Title: BMP 18:1_18:2

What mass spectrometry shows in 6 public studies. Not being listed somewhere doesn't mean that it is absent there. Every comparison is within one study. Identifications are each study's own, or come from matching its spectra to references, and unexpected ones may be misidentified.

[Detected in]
* liver (Mus musculus)	2 studies
* colorectal tumor (Homo sapiens)	1 study
* group 2 innate lymphoid cells (Mus musculus)	1 study
* bone marrow-derived osteoclasts (Mus musculus)	1 study
* hepatocytes (Mus musculus)	1 study
* kidney (Mus musculus)	1 study

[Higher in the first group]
* Darapladib vs no inhibitor, both during 5 days of RANKL-induced osteoclast differentiation, in osteoclasts differentiated with RANKL from mouse bone marrow-derived macrophages: 2.2x (n=5)
* high-fat diet vs normal control chow, in kidneys of 8-month-old female C57BL/6J mice: 4.2x (n=3)
* high-fat diet vs control diet, in liver of male ICR mice: 2.1x (n=6)